## Negative-mode metabolites of mouse forebrain on a control liquid diet

Adult male C57BL/6J mice were fed an ethanol-free Lieber-DeCarli liquid diet for eight weeks as the pair-fed controls in a chronic alcohol study. The brain was then removed without the cerebellum and brainstem, and methanol–water extracts were analysed by reverse-phase LC-MS in negative ion mode.

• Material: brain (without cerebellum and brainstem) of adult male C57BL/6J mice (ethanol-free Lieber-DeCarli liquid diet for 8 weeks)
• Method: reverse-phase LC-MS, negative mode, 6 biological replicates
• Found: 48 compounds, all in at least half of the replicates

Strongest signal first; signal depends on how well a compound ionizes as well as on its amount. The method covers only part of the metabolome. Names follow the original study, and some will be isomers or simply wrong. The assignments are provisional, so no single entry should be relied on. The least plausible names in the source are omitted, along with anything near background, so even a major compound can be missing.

rank	compound
1	N-Acetylaspartic acid
2	Ascorbic acid
3	N-Acetylalanine
4	Hypoxanthine
5	Pantothenic acid
6	Phosphate
7	Xanthine
8	Succinic acid
9	Glutathione
10	Aspartic acid
11	N-Acetylglutamic acid
12	Arachidonic acid
13	Ribose 5-phosphate
14	Guanosine
15	GABA
16	3-Hydroxy-3-methylglutaric acid
17	3-Hydroxyisovaleric acid
18	Histidine
19	Carnosine
20	Uridine
21	myo-Inositol
22	myo-Inositol 1-phosphate
23	Glycerophosphoethanolamine
24	Serine
25	Phosphoethanolamine
26	Uric acid
27	Threonine
28	2-Hydroxy-3-methylbutyric acid
29	2-Hydroxyisobutyric acid
30	Tryptophan
31	Glycerol 3-phosphate
32	3-Hydroxybutyric acid
33	Tyrosine
34	UDP-galactose
35	gamma-Glu-Leu
36	Phenylalanine
37	Xanthosine
38	Gly-Leu
39	Myristic acid
40	Gluconic acid
41	Indoxyl sulfate
42	2-Hydroxypalmitic acid
43	PS 18:0_22:6
44	PE 36:4
45	FA 16:1
46	Kynurenic acid
47	CAR 5:0
48	CAR 3:0

N-acetylaspartic acid, a metabolite made mainly in neurons, leads the list. Ascorbic acid and glutathione are also near the top, which fits brain tissue. Purines such as hypoxanthine and xanthine rank high; these can build up after death while the tissue is being handled.